Protein abundance in senescent rosette leaves of Arabidopsis thaliana [1-254 of 13242]

Senescent rosette leaves were harvested from 35-day-old Arabidopsis thaliana Col-0 plants grown under continuous light at 22 °C. During leaf senescence, chloroplasts are dismantled and their nitrogen is remobilized to younger organs, while stress- and defence-related programmes are switched on. Leaves from several plants were pooled.

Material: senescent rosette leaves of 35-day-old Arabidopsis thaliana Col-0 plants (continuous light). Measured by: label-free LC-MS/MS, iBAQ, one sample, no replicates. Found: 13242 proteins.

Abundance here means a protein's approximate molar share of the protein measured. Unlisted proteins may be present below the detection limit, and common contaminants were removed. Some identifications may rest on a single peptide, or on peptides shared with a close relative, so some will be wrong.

rbcL (Ribulose bisphosphate carboxylase large chain) [O03042]: 18000 ppm; RBCS-2B (Ribulose bisphosphate carboxylase small subunit 2B, chloroplastic) [P10797]: 9400 ppm; CORI3 (Cystine lyase CORI3) [Q9SUR6]: 8500 ppm; GLP1 (Germin-like protein subfamily 3 member 1) [P94040]: 6800 ppm; At3g16530 (Lectin-like protein At3g16530) [Q9LK72]: 6700 ppm; psbB (Photosystem II CP47 reaction center protein) [P56777]: 6700 ppm; PDF1.2C (Defensin-like protein 17) [Q9FI22]: 5300 ppm; At4g16260 (Probable glucan endo-1,3-beta-glucosidase At4g16260) [Q8VZJ2]: 5200 ppm; TIP1-2 (Aquaporin TIP1-2) [Q41963]: 5100 ppm; psbD (Photosystem II D2 protein) [P56761]: 4900 ppm; GAPC1 (Glyceraldehyde-3-phosphate dehydrogenase GAPC1, cytosolic) [P25858]: 4800 ppm; DHAR1 (Glutathione S-transferase DHAR1, mitochondrial) [Q9FWR4]: 4700 ppm; GER3 (Germin-like protein subfamily 3 member 3) [P94072]: 4600 ppm; PSBO1 (Oxygen-evolving enhancer protein 1-1, chloroplastic) [P23321]: 4600 ppm; psbA (Photosystem II protein D1) [P83755]: 4600 ppm; psbC (Photosystem II CP43 reaction center protein) [P56778]: 4600 ppm; LEC (Lectin-like protein LEC) [Q9LJR2]: 4400 ppm; CAT3 (Catalase-3) [Q42547]: 4400 ppm; RBCS-1A (Ribulose bisphosphate carboxylase small subunit 1A, chloroplastic) [P10795]: 4200 ppm; TIP1-1 (Aquaporin TIP1-1) [P25818]: 4200 ppm; APX1 (L-ascorbate peroxidase 1, cytosolic) [Q05431]: 4200 ppm; ESM1 (GDSL esterase/lipase ESM1) [Q9LJG3]: 4100 ppm; atpB (ATP synthase subunit beta, chloroplastic) [P19366]: 4100 ppm; A1 [AT5G60390]: 3900 ppm; RCA (Ribulose bisphosphate carboxylase/oxygenase activase, chloroplastic) [P10896]: 3900 ppm; At1g53240 (Malate dehydrogenase 1, mitochondrial) [Q9ZP06]: 3800 ppm; BCA2 (Beta carbonic anhydrase 2, chloroplastic) [P42737]: 3700 ppm; GDCST (Aminomethyltransferase, mitochondrial) [O65396]: 3700 ppm.
psaC (Photosystem I iron-sulfur center) [P62090]: 3500 ppm; LHCB5 (Chlorophyll a-b binding protein CP26, chloroplastic) [Q9XF89]: 3500 ppm; VDAC1 (Mitochondrial outer membrane protein porin 1) [Q9SRH5]: 3500 ppm; VHA-c3 [AT4G34720]: 3400 ppm; LHCB1.1 [AT1G29920]: 3400 ppm; At5g08690 (ATP synthase subunit beta-2, mitochondrial) [P83484]: 3400 ppm; PGK1 (Phosphoglycerate kinase 1, chloroplastic) [Q9LD57]: 3300 ppm; FDH1 (Formate dehydrogenase, chloroplastic/mitochondrial) [Q9S7E4]: 3200 ppm; GSTF9 (Glutathione S-transferase F9) [O80852]: 3100 ppm; LHCA3 (Photosystem I chlorophyll a/b-binding protein 3-1, chloroplastic) [Q9SY97]: 3000 ppm; MDH1 (Malate dehydrogenase 1, cytoplasmic) [P93819]: 3000 ppm; PSBP1 (Oxygen-evolving enhancer protein 2-1, chloroplastic) [Q42029]: 2900 ppm; PRXIIB (Peroxiredoxin-2B) [Q9XEX2]: 2800 ppm; ACT7 (Actin-7) [P53492]: 2800 ppm; PLAT1 (PLAT domain-containing protein 1) [O65660]: 2800 ppm; AAC1 (ADP,ATP carrier protein 1, mitochondrial) [P31167]: 2800 ppm; psbH (Photosystem II reaction center protein H) [P56780]: 2800 ppm; CYP74A (Allene oxide synthase, chloroplastic) [Q96242]: 2700 ppm; PSBQ1 (Oxygen-evolving enhancer protein 3-1, chloroplastic) [Q9XFT3]: 2700 ppm; atpA (ATP synthase subunit alpha, chloroplastic) [P56757]: 2600 ppm; CYP19-1 (Peptidyl-prolyl cis-trans isomerase CYP19-1) [Q38900]: 2600 ppm; TKL-1 (Transketolase-1, chloroplastic) [Q8RWV0]: 2600 ppm; CAT2 (Catalase-2) [P25819]: 2600 ppm; GAPA1 (Glyceraldehyde-3-phosphate dehydrogenase GAPA1, chloroplastic) [P25856]: 2600 ppm; VHA-B1 (V-type proton ATPase subunit B1) [P11574]: 2500 ppm; PME3 (Pectinesterase/pectinesterase inhibitor 3) [O49006]: 2400 ppm; psaB (Photosystem I P700 chlorophyll a apoprotein A2) [P56767]: 2400 ppm; BGLU18 (Beta-D-glucopyranosyl abscisate beta-glucosidase) [Q9SE50]: 2300 ppm.
psaA (Photosystem I P700 chlorophyll a apoprotein A1) [P56766]: 2300 ppm; TGG1 (Myrosinase 1) [P37702]: 2300 ppm; At1g75040 (Pathogenesis-related protein 5) [P28493]: 2300 ppm; DRT112 (Plastocyanin major isoform, chloroplastic) [P42699]: 2300 ppm; ENO2 (Bifunctional enolase 2/transcriptional activator) [P25696]: 2200 ppm; GLO1 (Glycolate oxidase 1) [Q9LRR9]: 2200 ppm; LOX2 (Lipoxygenase 2, chloroplastic) [P38418]: 2200 ppm; CYP20-3 (Peptidyl-prolyl cis-trans isomerase CYP20-3, chloroplastic) [P34791]: 2200 ppm; psaD1 (Photosystem I reaction center subunit II-1, chloroplastic) [Q9S7H1]: 2100 ppm; GAPB (Glyceraldehyde-3-phosphate dehydrogenase GAPB, chloroplastic) [P25857]: 2100 ppm; RD21A (Cysteine proteinase RD21A) [P43297]: 2100 ppm; RBCS-1B (Ribulose bisphosphate carboxylase small subunit 1B, chloroplastic) [P10796]: 2100 ppm; PCAP1 (Plasma membrane-associated cation-binding protein 1) [Q96262]: 2100 ppm; psbE (Cytochrome b559 subunit alpha) [P56779]: 2100 ppm; NADP-ME2 (NADP-dependent malic enzyme 2) [Q9LYG3]: 2000 ppm; At4g23670 (Bet v I/Major latex protein domain-containing protein) [AT4G23670]: 2000 ppm; GLN2 (Glutamine synthetase, chloroplastic/mitochondrial) [Q43127]: 2000 ppm; CCH (Copper transport protein CCH) [O82089]: 2000 ppm; VHA-A (V-type proton ATPase catalytic subunit A) [O23654]: 2000 ppm; At3g62290 (AT3G62290 protein) [AT3G62290]: 2000 ppm; GDH3 (Glycine cleavage system H protein 3, mitochondrial) [Q9LQL0]: 2000 ppm; At4g24350 (Phosphorylase superfamily protein) [AT4G24350]: 2000 ppm; PBP1 (PYK10-binding protein 1) [O04314]: 2000 ppm; NIT1 (Nitrilase 1) [P32961]: 2000 ppm; PER34 (Peroxidase 34) [Q9SMU8]: 2000 ppm; RPS8A (Small ribosomal subunit protein eS8z) [Q93VG5]: 2000 ppm; APA1 (Aspartic proteinase A1) [O65390]: 1900 ppm; At1g78830 (EP1-like glycoprotein 2) [Q9ZVA2]: 1900 ppm.
At2g07698 (ATP synthase subunit alpha, mitochondrial) [AT2G07698]: 1900 ppm; VDAC2 (Mitochondrial outer membrane protein porin 2) [Q9FJX3]: 1900 ppm; TRX3 (Thioredoxin H3) [Q42403]: 1900 ppm; CTIMC (Triosephosphate isomerase, cytosolic) [P48491]: 1900 ppm; FSD1 (Superoxide dismutase [Fe] 1, chloroplastic) [P21276]: 1800 ppm; FBA2 (Fructose-bisphosphate aldolase 2, chloroplastic) [Q944G9]: 1800 ppm; SAHH1 (Adenosylhomocysteinase 1) [O23255]: 1700 ppm; CLH1 (Chlorophyllase-1) [O22527]: 1700 ppm; petA (Cytochrome f) [P56771]: 1700 ppm; TGG2 (Myrosinase 2) [Q9C5C2]: 1700 ppm; VDAC3 (Mitochondrial outer membrane protein porin 3) [Q9SMX3]: 1600 ppm; GSTF2 (Glutathione S-transferase F2) [P46422]: 1600 ppm; RPL9B (Large ribosomal subunit protein uL6z/uL6y) [P49209]: 1600 ppm; HSP70-1 (Heat shock 70 kDa protein 1) [P22953]: 1600 ppm; GLN1-2 (Glutamine synthetase cytosolic isozyme 1-2) [Q8LCE1]: 1600 ppm; LHCB6 [AT1G15820]: 1600 ppm; ARGAH2 (Arginase 2, chloroplastic/mitochondrial) [Q9ZPF5]: 1600 ppm; RPL14B (Large ribosomal subunit protein eL14y) [Q9T043]: 1600 ppm; THFS (Formate--tetrahydrofolate ligase) [Q9SPK5]: 1600 ppm; ACO3 (Aconitate hydratase 3, mitochondrial) [Q9SIB9]: 1600 ppm; HEL (Hevein-like preproprotein) [P43082]: 1500 ppm; PSBS (Photosystem II 22 kDa protein, chloroplastic) [Q9XF91]: 1500 ppm; LHCB4.2 (Chlorophyll a-b binding protein CP29.2, chloroplastic) [Q9XF88]: 1500 ppm; MSD1 (Superoxide dismutase [Mn] 1, mitochondrial) [O81235]: 1500 ppm; CICDH (Cytosolic isocitrate dehydrogenase [NADP]) [Q9SRZ6]: 1500 ppm; At1g07660 (Histone H4) [P59259]: 1500 ppm; GLX1 (Lactoylglutathione lyase GLX1) [O65398]: 1500 ppm; BAS1 (2-Cys peroxiredoxin BAS1, chloroplastic) [Q96291]: 1500 ppm.
MS1 (5-methyltetrahydropteroyltriglutamate--homocysteine methyltransferase 1) [O50008]: 1500 ppm; LAP1 (Leucine aminopeptidase 1) [P30184]: 1500 ppm; At5g02160 ((thale cress) hypothetical protein) [AT5G02160]: 1500 ppm; BG2 (Glucan endo-1,3-beta-glucosidase, acidic isoform) [P33157]: 1500 ppm; At4g25900 (glucose-6-phosphate 1-epimerase) [AT4G25900]: 1500 ppm; LHCB3 (Chlorophyll a-b binding protein 3, chloroplastic) [Q9S7M0]: 1500 ppm; CYP18-4 (Peptidyl-prolyl cis-trans isomerase CYP18-4) [Q42406]: 1500 ppm; GSTF6 (Glutathione S-transferase F6) [P42760]: 1400 ppm; RPL30C (Large ribosomal subunit protein eL30x) [Q9LSA3]: 1400 ppm; AT3G44100: 1400 ppm; AOC2 (Allene oxide cyclase 2, chloroplastic) [Q9LS02]: 1400 ppm; CYSC1 (Bifunctional L-3-cyanoalanine synthase/cysteine synthase C1, mitochondrial) [Q9S757]: 1400 ppm; ACT2 (Actin-2) [Q96292]: 1400 ppm; psbF (Cytochrome b559 subunit beta) [P62095]: 1400 ppm; LOS1 (Elongation factor 2) [Q9ASR1]: 1400 ppm; PSAF (Photosystem I reaction center subunit III, chloroplastic) [Q9SHE8]: 1400 ppm; PLAT2 (PLAT domain-containing protein 2) [Q9SIE7]: 1400 ppm; At1g30230 (Elongation factor 1-delta 1) [P48006]: 1400 ppm; At2g14610 (Pathogenesis-related protein 1) [P33154]: 1400 ppm; ADH2 (Alcohol dehydrogenase class-3) [Q96533]: 1400 ppm; TCTP1 (Translationally-controlled tumor protein 1) [P31265]: 1300 ppm; RUB1 (Ubiquitin-NEDD8-like protein RUB1) [Q9SHE7]: 1300 ppm; EIF4A1 (Eukaryotic initiation factor 4A-1) [P41376]: 1300 ppm; MPPalpha1 (Probable mitochondrial-processing peptidase subunit alpha-1, mitochondrial) [Q9ZU25]: 1300 ppm; LPD1 (Dihydrolipoyl dehydrogenase 1, mitochondrial) [Q9M5K3]: 1300 ppm; GLDP1 (Glycine dehydrogenase (decarboxylating) 1, mitochondrial) [Q94B78]: 1300 ppm; SAG12 (Senescence-specific cysteine protease SAG12) [Q9FJ47]: 1300 ppm; GGAT1 (Glutamate--glyoxylate aminotransferase 1) [Q9LR30]: 1300 ppm.
VHA-E1 (V-type proton ATPase subunit E1) [Q39258]: 1300 ppm; PRXIIF (Peroxiredoxin-2F, mitochondrial) [Q9M7T0]: 1300 ppm; TUBB3 [AT5G62700]: 1300 ppm; XTH24 (Xyloglucan endotransglucosylase/hydrolase protein 24) [P24806]: 1200 ppm; RPL8C (Large ribosomal subunit protein uL2x) [Q42064]: 1200 ppm; GSTF10 (Glutathione S-transferase F10) [P42761]: 1200 ppm; MDAR2 (Monodehydroascorbate reductase 2) [Q93WJ8]: 1200 ppm; CSP41B (Chloroplast stem-loop binding protein of 41 kDa b, chloroplastic) [Q9SA52]: 1200 ppm; HSP90-2 (Heat shock protein 90-2) [P55737]: 1200 ppm; LRX3 (Leucine-rich repeat extensin-like protein 3) [Q9T0K5]: 1200 ppm; SAG13 (Senescence-associated protein 13) [Q9ZW18]: 1200 ppm; JAL35 (Jacalin-related lectin 35) [O04309]: 1200 ppm; BIP2 (Heat shock 70 kDa protein BIP2) [Q39043]: 1200 ppm; At3g15360 (Thioredoxin M4, chloroplastic) [Q9SEU6]: 1200 ppm; CYP18-3 (Peptidyl-prolyl cis-trans isomerase CYP18-3) [P34790]: 1200 ppm; RPL18C (Large ribosomal subunit protein eL18x) [Q940B0]: 1200 ppm; MDAR1 (Monodehydroascorbate reductase 1, peroxisomal) [Q9LFA3]: 1100 ppm; ADK1 (Adenosine kinase 1) [Q9SF85]: 1100 ppm; FKBP12 (Peptidyl-prolyl cis-trans isomerase FKBP12) [Q8LGG0]: 1100 ppm; TL29 (Thylakoid lumenal 29 kDa protein, chloroplastic) [P82281]: 1100 ppm; MPT3 (Mitochondrial phosphate carrier protein 3, mitochondrial) [Q9FMU6]: 1100 ppm; At2g20420 (Succinate--CoA ligase [ADP-forming] subunit beta, mitochondrial) [O82662]: 1100 ppm; SHM1 (Serine hydroxymethyltransferase 1, mitochondrial) [Q9SZJ5]: 1100 ppm; PRXIIE (Peroxiredoxin-2E, chloroplastic) [Q949U7]: 1100 ppm; At2g45180 (At2g45180) [AT2G45180]: 1100 ppm; PED1 (3-ketoacyl-CoA thiolase 2, peroxisomal) [Q56WD9]: 1100 ppm; CLPC1 (Chaperone protein ClpC1, chloroplastic) [Q9FI56]: 1100 ppm; PRF2 (Profilin-2) [Q42418]: 1100 ppm.
At1g54780 (UPF0603 protein At1g54780, chloroplastic) [Q9ZVL6]: 1100 ppm; LHB1B2 [AT2G34420]: 1100 ppm; At5g19510 (Elongation factor 1-beta 2) [Q9SCX3]: 1100 ppm; PSAL (Photosystem I reaction center subunit XI, chloroplastic) [Q9SUI4]: 1100 ppm; ALDH2B4 (Aldehyde dehydrogenase family 2 member B4, mitochondrial) [Q9SU63]: 1100 ppm; TIL (Temperature-induced lipocalin-1) [Q9FGT8]: 1100 ppm; GLN1-3 (Glutamine synthetase cytosolic isozyme 1-3) [Q9LVI8]: 1100 ppm; CYP38 (Peptidyl-prolyl cis-trans isomerase CYP38, chloroplastic) [Q9SSA5]: 1000 ppm; GRXC2 (Glutaredoxin-C2) [Q9FNE2]: 1000 ppm; SBT1.4 (Subtilisin-like protease SBT1.4) [Q9LVJ1]: 1000 ppm; TUBA4 [AT1G50010]: 1000 ppm; RPI3 (Probable ribose-5-phosphate isomerase 3, chloroplastic) [Q9S726]: 1000 ppm; TUFA (Elongation factor Tu, chloroplastic) [P17745]: 1000 ppm; At1g78850 (EP1-like glycoprotein 3) [Q9ZVA4]: 1000 ppm; FTSH2 (ATP-dependent zinc metalloprotease FTSH 2, chloroplastic) [O80860]: 1000 ppm; LFNR1 (Ferredoxin--NADP reductase, leaf isozyme 1, chloroplastic) [Q9FKW6]: 1000 ppm; FBA8 (Fructose-bisphosphate aldolase 8, cytosolic) [Q9LF98]: 1000 ppm; GSTU20 (Glutathione S-transferase U20) [Q8L7C9]: 1000 ppm; GSTU13 (Glutathione S-transferase U13) [Q9FUS6]: 1000 ppm; TRXM2 (Thioredoxin M2, chloroplastic) [Q9SEU8]: 990 ppm; ENODL2 (Early nodulin-like protein 2) [Q9T076]: 980 ppm; RPL15A (Large ribosomal subunit protein eL15z) [O23515]: 980 ppm; BGLU23 (Beta-glucosidase 23) [Q9SR37]: 980 ppm; BGLU44 (Beta-glucosidase 44) [Q9LV33]: 970 ppm; RPSaA (Small ribosomal subunit protein uS2z) [Q08682]: 970 ppm; PAP2 (Probable plastid-lipid-associated protein 2, chloroplastic) [O49629]: 970 ppm; TIM (Triosephosphate isomerase, chloroplastic) [Q9SKP6]: 960 ppm; FLA8 (Fasciclin-like arabinogalactan protein 8) [O22126]: 960 ppm.
PGK3 (Phosphoglycerate kinase 3, cytosolic) [Q9SAJ4]: 960 ppm; ALEU (Thiol protease aleurain) [Q8H166]: 960 ppm; RPS20A (Small ribosomal subunit protein uS10z/uS10x) [P49200]: 960 ppm; IDH1 (Isocitrate dehydrogenase [NAD] regulatory subunit 1, mitochondrial) [Q8LFC0]: 950 ppm; PDIL1-1 (Protein disulfide isomerase-like 1-1) [Q9XI01]: 950 ppm; RPS13B (Small ribosomal subunit protein uS15y) [P59224]: 940 ppm; PSAT1 (Phosphoserine aminotransferase 1, chloroplastic) [Q96255]: 930 ppm; PDC2 (Pyruvate decarboxylase 2) [Q9FFT4]: 930 ppm; At1g49750 (At1g49750) [AT1G49750]: 930 ppm; At1g57720 (Probable elongation factor 1-gamma 2) [Q9FVT2]: 930 ppm; At3g17020 (AT3g17020/K14A17_14) [AT3G17020]: 930 ppm; AGT1 (Serine--glyoxylate aminotransferase) [Q56YA5]: 930 ppm; petC (Cytochrome b6-f complex iron-sulfur subunit, chloroplastic) [Q9ZR03]: 920 ppm; OEP161 (Outer envelope pore protein 16-1, chloroplastic) [Q9ZV24]: 910 ppm; PIP1-2 (Aquaporin PIP1-2) [Q06611]: 910 ppm; MPPbeta (Probable mitochondrial-processing peptidase subunit beta, mitochondrial) [Q42290]: 900 ppm; RAN1 (GTP-binding nuclear protein Ran-1) [P41916]: 900 ppm; RPL6B (Large ribosomal subunit protein eL6y) [Q9C9C6]: 900 ppm; RPS4B (Small ribosomal subunit protein eS4y) [P49204]: 900 ppm; DTC (Mitochondrial dicarboxylate/tricarboxylate transporter DTC) [Q9C5M0]: 890 ppm; At2g47710 (Adenine nucleotide alpha hydrolases-like superfamily protein) [AT2G47710]: 890 ppm; AIG2B (Protein AIG2 B) [Q9MBH2]: 890 ppm; DJ1A (Protein DJ-1 homolog A) [Q9FPF0]: 890 ppm; RPL23AB (Large ribosomal subunit protein uL23y) [Q9M3C3]: 890 ppm; DGR2 (Protein DUF642 L-GALACTONO-1,4-LACTONE-RESPONSIVE GENE 2) [Q94F20]: 880 ppm; At1g33590 (Leucine-rich repeat (LRR) family protein) [AT1G33590]: 880 ppm; RIDA (Reactive Intermediate Deaminase A, chloroplastic) [Q94JQ4]: 880 ppm; PRXQ (Peroxiredoxin Q, chloroplastic) [Q9LU86]: 880 ppm.
CAS (Calcium sensing receptor, chloroplastic) [Q9FN48]: 880 ppm; ATPC1 (ATP synthase gamma chain 1, chloroplastic) [Q01908]: 880 ppm; AOC1 (Allene oxide cyclase 1, chloroplastic) [Q9LS03]: 870 ppm; PSBO2 (Oxygen-evolving enhancer protein 1-2, chloroplastic) [Q9S841]: 870 ppm; PLDALPHA1 (Phospholipase D alpha 1) [Q38882]: 870 ppm; PDF2.3 (Defensin-like protein 1) [Q9ZUL7]: 870 ppm; PGIP2 (Polygalacturonase inhibitor 2) [Q9M5J8]: 860 ppm; At5g47030 (ATP synthase subunit delta', mitochondrial) [Q96252]: 860 ppm; At1g03680 (Thioredoxin M1, chloroplastic) [O48737]: 850 ppm; PGDH1 (D-3-phosphoglycerate dehydrogenase 1, chloroplastic) [O49485]: 850 ppm; PDH2 (Pyruvate dehydrogenase E1 component subunit beta-1, mitochondrial) [Q38799]: 850 ppm; GLP4 (Germin-like protein subfamily 2 member 1) [P94014]: 850 ppm; GLL23 (Inactive GDSL esterase/lipase-like protein 23) [Q8W4H8]: 850 ppm; E1 ALPHA (Pyruvate dehydrogenase E1 component subunit alpha-1, mitochondrial) [P52901]: 850 ppm; IDH5 (Isocitrate dehydrogenase [NAD] catalytic subunit 5, mitochondrial) [Q945K7]: 850 ppm; RPS6B (Small ribosomal subunit protein eS6y) [P51430]: 830 ppm; At5g08300 (Succinate--CoA ligase [ADP-forming] subunit alpha-1, mitochondrial) [P68209]: 830 ppm; PSAH1 (Photosystem I reaction center subunit VI-1, chloroplastic) [Q9SUI7]: 820 ppm; atpF (ATP synthase subunit b, chloroplastic) [P56759]: 820 ppm; CPN20 (20 kDa chaperonin, chloroplastic) [O65282]: 820 ppm; GLN1-1 (Glutamine synthetase cytosolic isozyme 1-1) [Q56WN1]: 810 ppm; AT1G51400: 810 ppm; At1g29670 (GDSL esterase/lipase At1g29670) [Q9C7N4]: 810 ppm; LRX4 (Leucine-rich repeat extensin-like protein 4) [Q9LHF1]: 800 ppm; RPL4D (Large ribosomal subunit protein uL4y) [P49691]: 800 ppm; METK3 (S-adenosylmethionine synthase 3) [Q9SJL8]: 800 ppm; PGLP1A [AT5G36790]: 800 ppm; BCA1 (Beta carbonic anhydrase 1, chloroplastic) [P27140]: 790 ppm.
At3g26450 (Major latex protein, putative) [AT3G26450]: 790 ppm; AT4G12290: 790 ppm.

Rubisco and photosystem proteins are still among the most abundant, but defence- and jasmonate-associated proteins rank close to them. These include cystine lyase CORI3, defensin PDF1.2C, the lectins At3g16530 and LEC, glucan endo-1,3-beta-glucosidase At4g16260 and allene oxide synthase CYP74A. Germin-like proteins, catalases and antioxidant enzymes such as APX1 and DHAR1 are also prominent.